TXB2

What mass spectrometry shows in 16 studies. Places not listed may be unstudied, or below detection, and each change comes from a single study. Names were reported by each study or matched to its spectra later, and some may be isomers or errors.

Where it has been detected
* blood serum (Mus musculus)	4 studies
* blood serum (Homo sapiens)	2 studies
* HD11 cells (Gallus gallus)	1 study
* platelets (Homo sapiens)	1 study
* 786-O xenograft tumor (Homo sapiens with Mus musculus)	1 study
* colorectum (Homo sapiens)	1 study
* colon (Macaca fascicularis)	1 study
* skin (Mus musculus)	1 study
* microglia (Mus musculus)	1 study
* blood plasma (Mus musculus)	1 study
* fetal serum (Mus musculus)	1 study
* macrophages (Mus musculus)	1 study

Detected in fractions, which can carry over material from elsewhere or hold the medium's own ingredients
* platelets, releasate (Homo sapiens)	1 study

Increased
* influenza PR8 infection (day 3) vs PBS mock — bronchoalveolar lavage fluid of C57BL/6 mice — quantified only in PR8 day 3 (n=5)
* influenza PR8 infection (day 6) vs PBS mock — bronchoalveolar lavage fluid of C57BL/6 mice — quantified only in PR8 day 6 (n=5)
* thrombin 1 U/ml (5 min) vs unstimulated — washed platelets isolated from blood of healthy human donors — 42× (n=5)
* collagen-related peptide 1 µg/ml (5 min) vs unstimulated — washed platelets isolated from blood of healthy human donors — 7.1× (n=5)
* collagen-related peptide 5 µg/ml (5 min) vs unstimulated — washed platelets isolated from blood of healthy human donors — 14× (n=5)
* thrombin 1 U/ml (5 min) vs unstimulated — supernatant (releasate) of washed platelets isolated from blood of healthy human donors — 74× (n=5); this study has 2 more such comparisons

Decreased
* high-fat diet vs standard diet, NQO1 transgenic — blood serum of adult male C57BL/6J mice — 2.7× (n=5)
* L. reuteri LR21 treatment vs none, both with LPS — chicken HD11 macrophage cells — 9× (n=5)